# Metabolites in the culture supernatant of Bifidobacterium animalis strain H22B905

Bifidobacterium animalis H22B905 was one of several probiotic bacterial strains screened for the ability to inhibit non-small cell lung cancer when given with gefitinib, an EGFR tyrosine kinase inhibitor used against this cancer. The bacterial culture was centrifuged and the cell-free supernatant was profiled by untargeted liquid chromatography–mass spectrometry in negative ion mode. The supernatant holds both compounds released or modified by the bacteria and whatever remains of the growth medium's own ingredients.

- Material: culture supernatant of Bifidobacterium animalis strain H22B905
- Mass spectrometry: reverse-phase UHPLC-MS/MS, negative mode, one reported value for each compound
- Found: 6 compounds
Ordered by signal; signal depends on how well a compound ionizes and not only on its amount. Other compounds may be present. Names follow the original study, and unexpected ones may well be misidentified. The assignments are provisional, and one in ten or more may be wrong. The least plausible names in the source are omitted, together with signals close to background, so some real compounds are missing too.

Rank,Name
1,2-Isopropylmalic acid
2,Phenylpyruvic acid
3,CMP
4,Arginine
5,Glutathione
6,ADP

2-Isopropylmalic acid, an intermediate of leucine biosynthesis, and phenylpyruvic acid, the transamination product of phenylalanine, are both plausible bacterial metabolic products. Arginine, nucleotides such as CMP and ADP, and glutathione may come from the rich growth medium as well as from the bacteria, so their presence does not by itself show bacterial secretion.